Phosphoethanolamine (entries 1 to 161 of 323)

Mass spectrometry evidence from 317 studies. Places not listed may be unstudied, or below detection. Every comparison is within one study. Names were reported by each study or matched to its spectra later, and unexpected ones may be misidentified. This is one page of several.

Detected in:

- liver (Mus musculus) | 21 studies
- blood plasma (Homo sapiens) | 12 studies
- blood serum (Mus musculus) | 12 studies
- brain (Mus musculus) | 11 studies
- blood serum (Homo sapiens) | 7 studies
- blood plasma (Mus musculus) | 7 studies
- urine (Homo sapiens) | 5 studies
- hippocampus (Mus musculus) | 5 studies
- heart (Mus musculus) | 5 studies
- saliva (Homo sapiens) | 4 studies
- bone marrow-derived macrophages (Mus musculus) | 4 studies
- kidney (Mus musculus) | 4 studies
- gastrocnemius muscle (Mus musculus) | 4 studies
- milk (Bos taurus) | 3 studies
- larva (Danio rerio) | 3 studies
- head (Drosophila melanogaster) | 3 studies
- breast milk (Homo sapiens) | 3 studies
- feces (Mus musculus) | 3 studies
- colon (Mus musculus) | 3 studies
- liver (Rattus norvegicus) | 3 studies
- cultured cells (Chlamydomonas reinhardtii) | 2 studies
- intestinal contents (Cyprinus carpio) | 2 studies
- cecal contents (Gallus gallus) | 2 studies
- HEK293 cells (Homo sapiens) | 2 studies
- liver (Homo sapiens) | 2 studies
- Jurkat cells (Homo sapiens) | 2 studies
- promastigotes (Leishmania donovani) | 2 studies
- cerebral cortex (Mus musculus) | 2 studies
- bone marrow-derived dendritic cells (Mus musculus) | 2 studies
- quadriceps muscle (Mus musculus) | 2 studies
- liver (Oncorhynchus mykiss) | 2 studies
- blood serum (Rattus norvegicus) | 2 studies
- tuber (Solanum tuberosum) | 2 studies
- salivary gland (Aedes aegypti) | 1 study
- leaf (Amaranthus caudatus) | 1 study
- leaf (Amaranthus cruentus) | 1 study
- skin (Anas platyrhynchos) | 1 study
- hindgut (Apis mellifera) | 1 study
- liver (Aquarana catesbeiana) | 1 study
- root (Arabidopsis thaliana) | 1 study
- aerial parts (Arabidopsis thaliana) | 1 study
- root (Arachis hypogaea) | 1 study
- shoot (Arachis hypogaea) | 1 study
- taproot (Beta vulgaris) | 1 study
- hemolymph (Bombus terrestris) | 1 study
- brain (Bombus terrestris) | 1 study
- liver (Bos grunniens) | 1 study
- milk (Bos grunniens) | 1 study
- jejunum (Bos grunniens) | 1 study
- jejunum (Bos grunniens with Escherichia coli) | 1 study
- jejunum (Bos grunniens with Escherichia coli with Pediococcus pentosaceus) | 1 study
- liver (Bos taurus) | 1 study
- rumen fluid (Bos taurus) | 1 study
- colostrum (Bos taurus) | 1 study
- mammary gland (Bos taurus) | 1 study
- milk (Bubalus bubalis) | 1 study
- leaf (Camelina sativa) | 1 study
- leaf (Camellia sinensis) | 1 study
- milk (Camelus bactrianus) | 1 study
- cultured cells (Candida albicans) | 1 study
- cultured cells (Candida glabrata) | 1 study
- skin (Capra hircus) | 1 study
- rectal contents (Capra hircus) | 1 study
- milk (Capra hircus) | 1 study
- ovary (Capra hircus) | 1 study
- uterus (Capra hircus) | 1 study
- shoot apical meristem (Carica papaya) | 1 study
- seed (Chenopodium quinoa) | 1 study
- fruit pith (Citrus reticulata) | 1 study
- sperm (Crassostrea gigas) | 1 study
- oocytes (Crassostrea gigas) | 1 study
- root (Cucurbita pepo) | 1 study
- larva (Danio rerio with Streptococcus pneumoniae) | 1 study
- whole body (Drosophila melanogaster) | 1 study
- hemolymph (Drosophila melanogaster) | 1 study
- muscle (Drosophila melanogaster) | 1 study
- brain (Eleutheronema tetradactylum) | 1 study
- bract (Ephedra monosperma) | 1 study
- epidermis (Epinephelus fuscoguttatus x Epinephelus lanceolatus) | 1 study
- milk (Equus asinus) | 1 study
- blood plasma (Equus caballus) | 1 study
- milk (Equus caballus) | 1 study
- cultured cells (Escherichia coli) | 1 study
- mycelium (Fusarium oxysporum) | 1 study
- lung (Gallus gallus) | 1 study
- lung (Gallus gallus with Avian orthoavulavirus 1) | 1 study
- intestinal contents (Gallus gallus) | 1 study
- cecum (Gallus gallus) | 1 study
- liver (Gallus gallus) | 1 study
- tuber (Gastrodia elata with Heyndrickxia coagulans) | 1 study
- leaf (Ginkgo biloba) | 1 study
- hemolymph (Glossina morsitans morsitans) | 1 study
- root (Glycine max) | 1 study
- tempeh (Glycine max with Rhizopus sp.) | 1 study
- cultured cells (Hannaella zeae) | 1 study
- erythroblasts (Homo sapiens) | 1 study
- Ect1/E6E7 cells (Homo sapiens) | 1 study
- iPSC-derived cardiomyocytes (Homo sapiens) | 1 study
- HONE-1 cells (Homo sapiens) | 1 study
- HL-60 cells (Homo sapiens) | 1 study
- colorectal tumor (Homo sapiens) | 1 study
- carotid atherosclerotic plaque (Homo sapiens) | 1 study
- NCI-H28 cells (Homo sapiens) | 1 study
- vaginal secretion (Homo sapiens) | 1 study
- vagina (Homo sapiens) | 1 study
- brain organoids (Homo sapiens) | 1 study
- H1792 cells (Homo sapiens) | 1 study
- colostrum (Homo sapiens) | 1 study
- feces (Homo sapiens) | 1 study
- HK-2 cells (Homo sapiens) | 1 study
- U2OS cells (Homo sapiens) | 1 study
- dried blood spot (Homo sapiens) | 1 study
- diabetic foot ulcer (Homo sapiens with Staphylococcus aureus) | 1 study
- colon (Homo sapiens) | 1 study
- THLE-2 cells (Homo sapiens) | 1 study
- RPTEC/TERT1 cells (Homo sapiens) | 1 study
- left atrial appendage (Homo sapiens) | 1 study
- monocytes (Homo sapiens) | 1 study
- skin fibroblasts (Homo sapiens) | 1 study
- definitive endoderm (Homo sapiens) | 1 study
- kidney (Homo sapiens) | 1 study
- biliary organoids (Homo sapiens) | 1 study
- H1975 cells (Homo sapiens) | 1 study
- breast (Homo sapiens) | 1 study
- bronchial epithelial lining fluid (Homo sapiens) | 1 study
- sputum (Homo sapiens) | 1 study
- blood (Homo sapiens) | 1 study
- B cells (Homo sapiens) | 1 study
- B cells (Homo sapiens with Human gammaherpesvirus 4) | 1 study
- PC-3M cells (Homo sapiens) | 1 study
- skin (Homo sapiens) | 1 study
- patient-derived xenograft tumor (Homo sapiens with Mus musculus) | 1 study
- leukocytes (Homo sapiens) | 1 study
- MIA PaCa-2 cells (Homo sapiens) | 1 study
- semen (Homo sapiens) | 1 study
- HSC-3 cells (Homo sapiens) | 1 study
- activated T cells (Homo sapiens) | 1 study
- milk (Homo sapiens) | 1 study
- MDA-MB-231 cells (Homo sapiens) | 1 study
- nasal mucus (Homo sapiens) | 1 study
- H9 embryonic stem cells (Homo sapiens) | 1 study
- MOLT-16 cells (Homo sapiens) | 1 study
- regulatory T cells (Homo sapiens) | 1 study
- colorectum (Homo sapiens) | 1 study
- OVCAR-8 cells (Homo sapiens) | 1 study
- 786-O cells (Homo sapiens) | 1 study
- lung (Homo sapiens) | 1 study
- THP-1 cells (Homo sapiens) | 1 study
- pancreas (Homo sapiens) | 1 study
- HepG2 cells (Homo sapiens) | 1 study
- ISE6 cells (Ixodes scapularis) | 1 study
- ISE6 cells (Ixodes scapularis with Anaplasma phagocytophilum) | 1 study
- ISE6 cells (Ixodes scapularis with Borrelia burgdorferi) | 1 study
- ISE6 cells (Ixodes scapularis with Rickettsia buchneri) | 1 study
- bud (Lycium barbarum) | 1 study
- forewing (Lycorma delicatula) | 1 study
- anterior insular cortex (Macaca fascicularis) | 1 study
- parietal cortex (Macaca fascicularis) | 1 study
- primary visual cortex (Macaca fascicularis) | 1 study
- colon (Macaca fascicularis) | 1 study
- glioblastoma (Mus musculus) | 1 study